**Metabolites detected in serum of SAMP8 mice (positive ion mode)**

In this survey, serum of SAMP8 mice, a senescence-accelerated strain used to model Alzheimer's disease, was profiled by untargeted reversed-phase LC-MS/MS in positive ion mode. Samples were pooled across all groups, including mice given acupuncture.

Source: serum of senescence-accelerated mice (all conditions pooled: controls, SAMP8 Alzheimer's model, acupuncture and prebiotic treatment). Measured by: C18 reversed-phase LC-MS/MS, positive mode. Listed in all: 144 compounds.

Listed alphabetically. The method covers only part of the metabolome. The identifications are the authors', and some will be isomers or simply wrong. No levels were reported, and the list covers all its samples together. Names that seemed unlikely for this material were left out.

- 1-Methylhistidine
- 3-Hydroxybenzoic acid
- 3-Hydroxyisovalerylcarnitine
- 4-Guanidinobutanoic acid
- 5'-Methylthioadenosine
- 5-Aminovaleric acid betaine
- 5-Hydroxyindoleacetic acid
- Alanine
- alpha-Muricholic acid
- Arginine
- Asparagine
- Bilirubin
- CAR 10:0
- CAR 10:1
- CAR 12:0
- CAR 12:1
- CAR 14:1
- CAR 14:2
- CAR 16:0
- CAR 16:1
- CAR 2:0
- CAR 3:0
- CAR 4:0
- CAR 4:0;OH
- CAR 5:1
- CAR 6:0
- Carnitine
- Cholic acid
- Choline
- Citrulline
- Corticosterone
- Creatine
- Cytidine
- Daidzein
- Deoxycholic acid
- Deoxycytidine
- Equol
- Erythritol
- FA 20:1
- Fructose
- gamma-Glu-Ile
- gamma-Glu-Leu
- gamma-Glu-Met
- gamma-Glu-Phe
- gamma-Glu-Tyr
- gamma-Glu-Val
- Gly-Leu
- Gly-Phe
- Glycerol 3-phosphate
- Glycerophosphocholine
- Glycitein
- Hippuric acid
- Hyodeoxycholic acid
- Indole-3-acetic acid
- Indole-3-propionic acid
- Indoleacrylic acid
- Indolelactic acid
- Isoleucine
- Isovalerylglycine
- Kynurenine
- Leu-Ala
- Leu-Leu
- Leu-Phe
- LPC 14:0
- LPC 16:0
- LPC 18:0
- LPC 18:2
- LPC 20:1
- LPC 20:3
- LPC 20:4
- LPC O-16:0
- LPC O-18:0
- LPC P-16:0
- LPE 16:0
- LPE 16:1
- LPE 18:1
- LPE 22:4
- LPE P-18:0
- LPE P-18:1
- Lysine
- Methionine
- Methylimidazoleacetic acid
- MG 16:0
- MG 18:2
- MG 20:4
- N-Acetylalanine
- N-Acetylleucine
- N-Acetylmethionine
- N-Acetylornithine
- N-Acetylproline
- N-Acetyltryptophan
- N-Acetylvaline
- N1-Methyl-2-pyridone-5-carboxamide
- N6,N6,N6-Trimethyllysine
- Nicotinamide
- Nicotinic acid
- Oleic acid
- Palmitic acid
- Pantothenic acid
- PC 14:0_18:2
- PC 16:0_16:1
- PC 16:0_18:1
- PC 16:0_18:2
- PC 16:0_18:3
- PC 16:0_20:4
- PC 16:0_20:5
- PC 16:0_22:6
- PC 18:0_18:2
- PC 18:0_20:3
- PC 18:0_20:4
- PC 18:0_22:5
- PC 18:0_22:6
- PC 18:1_20:4
- PC 18:1_22:6
- PC 18:2_18:2
- PC O-16:0/20:4
- PC P-16:0/18:1
- PC P-16:0/18:2
- PC P-18:0/20:4
- Phenylalanine
- Phosphate
- Pipecolic acid
- Proline
- Pyroglutamic acid
- Riboflavin
- SM 18:1;O2/14:0
- SM 18:1;O2/16:0
- SM 18:1;O2/18:0
- SM 18:1;O2/18:1
- Spermidine
- Sphingosine
- Stachydrine
- Taurine
- Thr-Leu
- Trigonelline
- Tryptophan
- Uracil
- Uric acid
- Val-Gly
- Val-Leu
- Val-Phe
- Valine
- Xanthosine
- Xanthurenic acid

A series of acylcarnitines from short to long chains stands out; these are circulating markers of fatty acid oxidation. Lipoprotein-associated phosphatidylcholines and sphingomyelins are also prominent. Diet-derived compounds include trigonelline, stachydrine and soy isoflavones, and equol is a microbial product of daidzein.